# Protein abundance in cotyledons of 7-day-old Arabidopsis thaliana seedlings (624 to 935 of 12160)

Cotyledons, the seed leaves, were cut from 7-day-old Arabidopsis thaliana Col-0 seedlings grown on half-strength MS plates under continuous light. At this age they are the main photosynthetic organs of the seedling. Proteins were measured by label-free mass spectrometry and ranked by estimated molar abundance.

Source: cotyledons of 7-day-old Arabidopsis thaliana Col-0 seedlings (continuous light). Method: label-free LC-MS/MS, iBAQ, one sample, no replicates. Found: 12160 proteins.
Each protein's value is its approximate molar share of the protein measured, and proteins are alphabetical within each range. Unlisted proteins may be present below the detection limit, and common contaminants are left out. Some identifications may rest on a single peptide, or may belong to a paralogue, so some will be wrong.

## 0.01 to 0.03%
gene,name
AAE7,"Acetate/butyrate--CoA ligase AAE7, peroxisomal"
ACBP6,Acyl-CoA-binding domain-containing protein 6
accD,"Acetyl-coenzyme A carboxylase carboxyl transferase subunit beta, chloroplastic"
ACLB-2,ATP-citrate synthase beta chain protein 2
ACO4,1-aminocyclopropane-1-carboxylate oxidase 4
ACR12,ACT domain-containing protein ACR12
ADF2,Actin-depolymerizing factor 2
AER,NADPH-dependent oxidoreductase 2-alkenal reductase
AHB2,Anaerobic nitrite reductase AHB2
AIG2B,Protein AIG2 B
ALAAT1,"Alanine aminotransferase 1, mitochondrial"
ALATS,Alanine--tRNA ligase
ALDH10A8,"Aminoaldehyde dehydrogenase ALDH10A8, chloroplastic"
ALDH5F1,"Succinate-semialdehyde dehydrogenase, mitochondrial"
ALS,"Acetolactate synthase, chloroplastic"
AMY3,"Alpha-amylase 3, chloroplastic"
APS2,ATP sulfurylase 2
APS4,"ATP sulfurylase 4, chloroplastic"
APX3,L-ascorbate peroxidase 3
APXT,"L-ascorbate peroxidase T, chloroplastic"
ARGAH2,"Arginase 2, chloroplastic/mitochondrial"
At1g01080,RNA-binding (RRM/RBD/RNP motifs) family protein
At1g04170,protein-synthesizing GTPase
At1g04420,Aldo/keto reducatase family protein
At1g09620,"Leucine--tRNA ligase, cytoplasmic"
At1g09640,Probable elongation factor 1-gamma 1
At1g13930,Nodulin-related protein 2
At1g17220,"Translation initiation factor IF-2, chloroplastic"
At1g24360,"3-oxoacyl-[acyl-carrier-protein] reductase, chloroplastic"
At1g29660,GDSL esterase/lipase At1g29660
At1g29880,"Glycine--tRNA ligase, mitochondrial 1"
At1g33590,Leucine-rich repeat (LRR) family protein
At1g42960,Inner membrane localized protein
AT1G51400,
AT1G56050,
At1g60710,Probable aldo-keto reductase 4
At1g66430,"Probable fructokinase-6, chloroplastic"
At1g70820,"phosphoglucomutase (alpha-D-glucose-1,6-bisphosphate-dependent)"
At1g76160,"Pectinesterase, putative"
At1g80480,CobW C-terminal domain-containing protein
AT2G04039,
At2g19940,"Probable N-acetyl-gamma-glutamyl-phosphate reductase, chloroplastic"
At2g21160,Translocon-associated protein subunit alpha
At2g22230,3-hydroxyacyl-[acyl-carrier-protein] dehydratase
At2g29340,Tropinone reductase homolog At2g29340
At2g34460,"Uncharacterized protein At2g34460, chloroplastic"
At2g35410,Putative chloroplast RNA binding protein
At2g36145,Expressed protein
At2g36580,Pyruvate kinase
At3g07230,Wound-induced basic protein
At3g12345,(thale cress) hypothetical protein
At3g13930,"Dihydrolipoyllysine-residue acetyltransferase component 2 of pyruvate dehydrogenase complex, mitochondrial"
At3g14560,AT3g14560/MIE1_6
At3g15260,Probable protein phosphatase 2C 39
At3g23600,Dienelactone hydrolase domain-containing protein
At3g24170,"Glutathione reductase, cytosolic"
At3g49470,Nascent polypeptide-associated complex subunit alpha-like protein 2
At3g50780,BTB/POZ domain-containing protein At3g50780
At3g54400,Peptidase A1 domain-containing protein
At3g59780,Rhodanese/Cell cycle control phosphatase superfamily protein
At3g62120,"Proline--tRNA ligase, cytoplasmic"
At4g09670,Uncharacterized oxidoreductase At4g09670
At4g11175,"Translation initiation factor IF-1, chloroplastic"
At4g13200,"Uncharacterized protein At4g13200, chloroplastic"
At4g18810,NAD(P)-binding Rossmann-fold superfamily protein
At4g22690,Putative cytochrome P450 protein
At4g24830,"Argininosuccinate synthase, chloroplastic"
At4g29670,"Thioredoxin-like 2-2, chloroplastic"
At4g31530,NAD(P)-binding domain-containing protein
At4g38420,AT4G38420 protein
At5g01650,Tautomerase/MIF superfamily protein
At5g08300,"Succinate--CoA ligase [ADP-forming] subunit alpha-1, mitochondrial"
At5g10160,3-hydroxyacyl-[acyl-carrier-protein] dehydratase
At5g14260,Uncharacterized protein At5g14260
At5g19140,(thale cress) hypothetical protein
At5g19370,"Rhodanese-like/PpiC domain-containing protein 12, chloroplastic"
At5g24165,(thale cress) hypothetical protein
At5g27470,"Serine--tRNA ligase, cytoplasmic"
At5g47030,"ATP synthase subunit delta', mitochondrial"
At5g52840,"Probable NADH dehydrogenase [ubiquinone] 1 alpha subcomplex subunit 5, mitochondrial"
At5g57040,VOC domain-containing protein
AT5G62350,
At5g64460,Phosphoglycerate mutase-like protein 1
ATJ3,Chaperone protein dnaJ 3
ATP1,"Probable pterin-4-alpha-carbinolamine dehydratase, chloroplastic"
ATS1,"Glycerol-3-phosphate acyltransferase, chloroplastic"
ATX1,Copper transport protein ATX1
AXS2,UDP-D-apiose/UDP-D-xylose synthase 2
BAM3,"Beta-amylase 3, chloroplastic"
BCAT3,"Branched-chain-amino-acid aminotransferase 3, chloroplastic"
BCCP1,"Biotin carboxyl carrier protein of acetyl-CoA carboxylase 1, chloroplastic"
BTR1,Protein BTR1
CAC2,"Biotin carboxylase, chloroplastic"
CAC3,"Acetyl-coenzyme A carboxylase carboxyl transferase subunit alpha, chloroplastic"
CAD7,Cinnamyl alcohol dehydrogenase 7
CARA,"Carbamoyl phosphate synthase small chain, chloroplastic"
CARB,"Carbamoyl phosphate synthase arginine-specific large chain, chloroplastic"
CBR1,NADH--cytochrome b5 reductase 1
CCT3,T-complex protein 1 subunit gamma
CGS1,"Cystathionine gamma-synthase 1, chloroplastic"
CHC2,Clathrin heavy chain 2
CHLH,"Magnesium-chelatase subunit ChlH, chloroplastic"
CLPB3,"Chaperone protein ClpB3, chloroplastic"
CLPP4,"ATP-dependent Clp protease proteolytic subunit 4, chloroplastic"
CLPP6,"ATP-dependent Clp protease proteolytic subunit 6, chloroplastic"
CLPR3,"ATP-dependent Clp protease proteolytic subunit-related protein 3, chloroplastic"
CLPR4,"ATP-dependent Clp protease proteolytic subunit-related protein 4, chloroplastic"
CLPT2,"ATP-dependent Clp protease ATP-binding subunit CLPT2, chloroplastic"
CP12-2,"Calvin cycle protein CP12-2, chloroplastic"
CP31B,"RNA-binding protein CP31B, chloroplastic"
CPN60B2,"Chaperonin 60 subunit beta 2, chloroplastic"
CRT1,Calreticulin-1
CRT2,Calreticulin-2
CURT1C,"Protein CURVATURE THYLAKOID 1C, chloroplastic"
CYOP,Probable cytosolic oligopeptidase A
CYP20-1,Peptidyl-prolyl cis-trans isomerase CYP20-1
CYP37,"Peptidyl-prolyl cis-trans isomerase CYP37, chloroplastic"
CYT1,Mannose-1-phosphate guanylyltransferase 1
CYTB5-D,Cytochrome B5 isoform D
CYTB5-E,Cytochrome b5 isoform E
DEGP2,"Protease Do-like 2, chloroplastic"
DGAT3,Diacylglycerol O-acyltransferase 3
DHS2,"Phospho-2-dehydro-3-deoxyheptonate aldolase 2, chloroplastic"
DRT101,Phosphoacetylglucosamine mutase
DVR,"Divinyl chlorophyllide a 8-vinyl-reductase, chloroplastic"
EMB1144,"Chorismate synthase, chloroplastic"
EMB2761,"Threonine--tRNA ligase, chloroplastic/mitochondrial 2"
EMB3003,"Dihydrolipoyllysine-residue acetyltransferase component 5 of pyruvate dehydrogenase complex, chloroplastic"
ENODL17,Early nodulin-like protein 17
ENODL19,Early nodulin-like protein 19
FAH2,Dihydroceramide fatty acyl 2-hydroxylase FAH2
FBA3,"Fructose-bisphosphate aldolase 3, chloroplastic"
FDH1,"Formate dehydrogenase, chloroplastic/mitochondrial"
FER3,"Ferritin-3, chloroplastic"
FER4,"Ferritin-4, chloroplastic"
FKBP13,"Peptidyl-prolyl cis-trans isomerase FKBP13, chloroplastic"
FKBP17-2,"Peptidyl-prolyl cis-trans isomerase FKBP17-2, chloroplastic"
FLA2,Fasciclin-like arabinogalactan protein 2
FLA7,Fasciclin-like arabinogalactan protein 7
FTSZ2-2,"Cell division protein FtsZ homolog 2-2, chloroplastic"
GATA,"Glutamyl-tRNA(Gln) amidotransferase subunit A, chloroplastic/mitochondrial"
GBSS1,"Granule-bound starch synthase 1, chloroplastic/amyloplastic"
GDI1,Guanosine nucleotide diphosphate dissociation inhibitor 1
GEP,"Probable glutamyl endopeptidase, chloroplastic"
GGP1,Gamma-glutamyl peptidase 1
GLN1-3,Glutamine synthetase cytosolic isozyme 1-3
GLT1,"Glutamate synthase 1 [NADH], chloroplastic"
GLX2-2,Hydroxyacylglutathione hydrolase cytoplasmic
GLYR2,"Glyoxylate/succinic semialdehyde reductase 2, chloroplastic"
GPX2,Probable glutathione peroxidase 2
GRF4,14-3-3-like protein GF14 phi
GRF6,14-3-3-like protein G-BOX factor 14 lambda
GRXS12,"Monothiol glutaredoxin-S12, chloroplastic"
GRXS14,"Monothiol glutaredoxin-S14, chloroplastic"
GRXS16,"Bifunctional monothiol glutaredoxin-S16, chloroplastic"
GSA1,"Glutamate-1-semialdehyde 2,1-aminomutase 1, chloroplastic"
GSDA,Guanosine deaminase
GSH2,"Glutathione synthetase, chloroplastic"
GSL-OH,Probable 2-oxoacid dependent dioxygenase
GSTF8,"Glutathione S-transferase F8, chloroplastic"
GSTL2,"Glutathione S-transferase L2, chloroplastic"
GWD1,"Alpha-glucan water dikinase 1, chloroplastic"
GWD3,"Phosphoglucan, water dikinase, chloroplastic"
HCF101,"Fe-S cluster assembly factor HCF101, chloroplastic"
HHL1,"Protein HHL1, chloroplastic"
HINT1,Adenylylsulfatase HINT1
HIRD11,Dehydrin HIRD11
HISN1A,"ATP phosphoribosyltransferase 1, chloroplastic"
HISN1B,"ATP phosphoribosyltransferase 2, chloroplastic"
HP30-1,Chloroplastic import inner membrane translocase subunit HP30-1
HP30-2,Chloroplastic import inner membrane translocase subunit HP30-2
HPR2,Glyoxylate/hydroxypyruvate reductase A HPR2
HSP70-14,Heat shock 70 kDa protein 14
HSP70-3,Heat shock 70 kDa protein 3
HTR2,Histone H3.1
HXK1,Hexokinase-1
IDH5,"Isocitrate dehydrogenase [NAD] catalytic subunit 5, mitochondrial"
IGMT4,Indole glucosinolate O-methyltransferase 4
IMDH1,"3-isopropylmalate dehydrogenase 1, chloroplastic"
ISPF,"2-C-methyl-D-erythritol 2,4-cyclodiphosphate synthase, chloroplastic"
ISPH,"4-hydroxy-3-methylbut-2-enyl diphosphate reductase, chloroplastic"
KAS2,"3-oxoacyl-[acyl-carrier-protein] synthase II, chloroplastic"
LAP2,"Leucine aminopeptidase 2, chloroplastic"
LIL3.2,"Light-harvesting complex-like protein 3 isotype 2, chloroplastic"
LIP2,"Octanoyltransferase LIP2, mitochondrial"
LIR1,"Light-regulated protein 1, chloroplastic"
LPA3,Protein LPA3
LRX4,Leucine-rich repeat extensin-like protein 4
MAP1B,"Methionine aminopeptidase 1B, chloroplastic"
MFP1,MAR-binding filament-like protein 1
MP3,Probable steroid-binding protein 3
MS2,5-methyltetrahydropteroyltriglutamate--homocysteine methyltransferase 2
MTHFR2,Methylenetetrahydrofolate reductase (NADH) 2
NADP-ME2,NADP-dependent malic enzyme 2
ndhM,"NAD(P)H-quinone oxidoreductase subunit M, chloroplastic"
ndhO,"NAD(P)H-quinone oxidoreductase subunit O, chloroplastic"
NDPK3,"Nucleoside diphosphate kinase III, chloroplastic/mitochondrial"
NIA2,Nitrate reductase [NADH] 2
NIFU1,"NifU-like protein 1, chloroplastic"
NIT3,Nitrilase 3
NMT1,Phosphoethanolamine N-methyltransferase 1
NMT3,Phosphoethanolamine N-methyltransferase 3
NRS/ER,"Bifunctional dTDP-4-dehydrorhamnose 3,5-epimerase/dTDP-4-dehydrorhamnose reductase"
NSP4,Thiohydroximate-O-sulfate sulfur/sulfate-lyase (nitrile-forming) NSP4
OSCA3.1,Hyperosmolality-gated Ca2+ permeable channel 3.1
OVA6,"Proline--tRNA ligase, chloroplastic/mitochondrial"
PAB,"Protein IN CHLOROPLAST ATPASE BIOGENESIS, chloroplastic"
PAB1,Proteasome subunit alpha type-2-A
PAB2,Polyadenylate-binding protein 2
PAD1,Proteasome subunit alpha type-7-A
PAE1,Proteasome subunit alpha type-5-A
PAE7,Pectin acetylesterase 7
PAF1,Proteasome subunit alpha type-1-A
PAG1,Proteasome subunit alpha type-3
PAP1,"Probable plastid-lipid-associated protein 1, chloroplastic"
PAP26,Bifunctional purple acid phosphatase 26
PAP4,"Probable plastid-lipid-associated protein 4, chloroplastic"
PATL2,Patellin-2
PBA1,Proteasome subunit beta type-6
PBD2,Proteasome subunit beta type-2-B
PBF1,Proteasome subunit beta type-1
PDIL1-4,Protein disulfide isomerase-like 1-4
PDIL2-1,Protein disulfide-isomerase like 2-1
PDS,"15-cis-phytoene desaturase, chloroplastic/chromoplastic"
PGD3,"6-phosphogluconate dehydrogenase, decarboxylating 3, chloroplastic"
PGDH1,"D-3-phosphoglycerate dehydrogenase 1, chloroplastic"
PGI1,"Glucose-6-phosphate isomerase 1, chloroplastic"
PIP1-5,Probable aquaporin PIP1-5
PKP1,"Plastidial pyruvate kinase 1, chloroplastic"
PKP2,Plastidial pyruvate kinase 2
PLGG1,"Plastidal glycolate/glycerate translocator 1, chloroplastic"
PMDH1,"Malate dehydrogenase 1, peroxisomal"
PMM,Phosphomannomutase
PNSL1,"Photosynthetic NDH subunit of lumenal location 1, chloroplastic"
POP2,"Gamma-aminobutyrate transaminase POP2, mitochondrial"
PP2A4,Serine/threonine-protein phosphatase PP2A-4 catalytic subunit
PPA2,Soluble inorganic pyrophosphatase 2
PPD1,"PsbP domain-containing protein 1, chloroplastic"
PSAE2,"Photosystem I reaction center subunit IV B, chloroplastic"
PSBR,"Photosystem II 10 kDa polypeptide, chloroplastic"
PYRE-F,Uridine 5'-monophosphate synthase
RABB1C,Ras-related protein RABB1c
RABC1,Ras-related protein RABC1
RABG3F,Ras-related protein RABG3f
RABH1B,Ras-related protein RABH1b
RACK1C,Small ribosomal subunit protein RACK1x
RAF1.1,"Rubisco accumulation factor 1.1, chloroplastic"
RANBP1A,Ran-binding protein 1 homolog a
RBP45B,Polyadenylate-binding protein RBP45B
RCCR,"Red chlorophyll catabolite reductase, chloroplastic"
REC2,Protein REDUCED CHLOROPLAST COVERAGE 2
RH38,DEAD-box ATP-dependent RNA helicase 38
RIDA,"Reactive Intermediate Deaminase A, chloroplastic"
RP1,"Pyruvate, phosphate dikinase regulatory protein 1, chloroplastic"
RPL17,Large ribosomal subunit protein bL17c
RPL22B,Large ribosomal subunit protein eL22z
rpl23-A,Large ribosomal subunit protein uL23cz/uL23cy
RPL28,Large ribosomal subunit protein bL28c
RPL31B,Large ribosomal subunit protein eL31y
rpl32,Large ribosomal subunit protein bL32c
RPL32B,Large ribosomal subunit protein eL32y
RPL35,Large ribosomal subunit protein bL35c
RPN11,26S proteasome non-ATPase regulatory subunit 14 homolog
RPN2A,26S proteasome non-ATPase regulatory subunit 1 homolog A
RPP3A,Large ribosomal subunit protein P3z
RPS10C,Small ribosomal subunit protein eS10x
RPS13,Small ribosomal subunit protein uS13c
RPS14A,Small ribosomal subunit protein uS11z
RPS16C,Small ribosomal subunit protein uS9x
rps2,Small ribosomal subunit protein uS2c
RPS20,Small ribosomal subunit protein bS20c
RPS24A,Small ribosomal subunit protein eS24z
RPS3A,Small ribosomal subunit protein uS3z
RPS3AA,Small ribosomal subunit protein eS1z
RRF,"Ribosome-recycling factor, chloroplastic"
SAHH2,Adenosylhomocysteinase 2
SAR1A,Small COPII coat GTPase SAR1A
SBE2.2,"1,4-alpha-glucan-branching enzyme 2-2, chloroplastic/amyloplastic"
SBT1.4,Subtilisin-like protease SBT1.4
SCY1,"Preprotein translocase subunit SCY1, chloroplastic"
SECA1,"Protein translocase subunit SECA1, chloroplastic"
SFGH,S-formylglutathione hydrolase
SHM3,"Serine hydroxymethyltransferase 3, chloroplastic"
SKU5,Monocopper oxidase-like protein SKU5
SOQ1,"Protein SUPPRESSOR OF QUENCHING 1, chloroplastic"
SPP2,Probable sucrose-phosphatase 2
SPR1,Protein SPIRAL1
SS1,"Starch synthase 1, chloroplastic/amyloplastic"
SSU1,3-isopropylmalate dehydratase small subunit 1
STIC2,"Nucleoid-associated protein At2g24020, chloroplastic"
STR11,"Rhodanese-like domain-containing protein 11, chloroplastic"
SYT1,Synaptotagmin-1
TGG2,Myrosinase 2
THIC,"Phosphomethylpyrimidine synthase, chloroplastic"
TIF3F1,Eukaryotic translation initiation factor 3 subunit F
TIF3K1,Eukaryotic translation initiation factor 3 subunit K
TOC33,"Translocase of chloroplast 33, chloroplastic"
TOC75-3,"Protein TOC75-3, chloroplastic"
TPP2,Tripeptidyl-peptidase 2
TUBB5,Tubulin beta-5 chain
UBP2,Ubiquitin carboxyl-terminal hydrolase 2
UCR1-1,"Cytochrome b-c1 complex subunit Rieske-1, mitochondrial"
UGD2,UDP-glucose 6-dehydrogenase 2
UGP2,UTP--glucose-1-phosphate uridylyltransferase 2
UGT87A1,UDP-glycosyltransferase 87A1
UGT88A1,UDP-glycosyltransferase 88A1
VDE1,"Violaxanthin de-epoxidase, chloroplastic"
VHA-a3,V-type proton ATPase subunit a3
XYL1,Alpha-xylosidase 1
ycf4,Photosystem I assembly protein Ycf4
ZDS1,"Zeta-carotene desaturase, chloroplastic/chromoplastic"
ZEP,"Zeaxanthin epoxidase, chloroplastic"